## Metabolites of strawberry (Fragaria × ananassa) fruit, control for FaLEC2 overexpression, positive-ion LC-MS

These are control strawberry fruit from an experiment on the role of the transcription factor FaLEC2 in fruit lipid metabolism. FaLEC2 is the strawberry counterpart of LEAFY COTYLEDON 2, a B3-domain regulator of seed maturation and oil accumulation. Fruit powder was extracted with aqueous methanol and analysed by untargeted liquid chromatography–mass spectrometry in positive-ion mode.

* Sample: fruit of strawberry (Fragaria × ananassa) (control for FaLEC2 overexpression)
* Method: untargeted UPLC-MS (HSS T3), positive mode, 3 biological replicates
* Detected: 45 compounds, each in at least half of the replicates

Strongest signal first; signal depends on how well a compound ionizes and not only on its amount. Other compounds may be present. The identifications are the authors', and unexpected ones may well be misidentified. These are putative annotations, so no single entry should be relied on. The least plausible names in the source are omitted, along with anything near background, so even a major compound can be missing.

* Procyanidin B1
* Epicatechin
* LPC 16:0
* LPC 18:3
* Tryptophan
* Glutathione
* Arginine
* LPE 18:2
* Asparagine
* Adenosine
* Phenylalanine
* Chlorogenic acid
* Choline
* PC 16:0_18:2
* LPE 18:3
* Glutamine
* Sucrose
* 5'-Methylthioadenosine
* LPE 16:0
* LPC 18:1
* Glutamic acid
* Pro-Ile
* Pyroglutamic acid
* 12-OPDA
* Malonic acid
* Tyrosine
* 4-O-beta-D-Glucosyl-4-coumaric acid
* MG 18:0
* Valine
* Glycerophosphocholine
* Isoquercitrin
* 6-O-Caffeoylglucose
* MG 16:0
* Furaneol 4-(6-malonylglucoside)
* Guanosine
* Procyanidin C1
* PC 16:0_18:3
* Citric acid
* Pipecolic acid
* Quercetin 3-O-glucuronide
* Jasmonic acid
* Ser-Leu
* 1-O-Cinnamoyl-beta-D-glucose
* Thr-Phe
* 4-Hydroxybenzoic acid glucoside

Procyanidin B1 and epicatechin, both flavan-3-ols, give the strongest signals. Lysophosphatidylcholines and lysophosphatidylethanolamines carrying 16:0, 18:2 and 18:3 chains also rank high, alongside free amino acids and glutathione. Furaneol 4-(6-malonylglucoside) is a conjugated form of furaneol, a key strawberry aroma compound.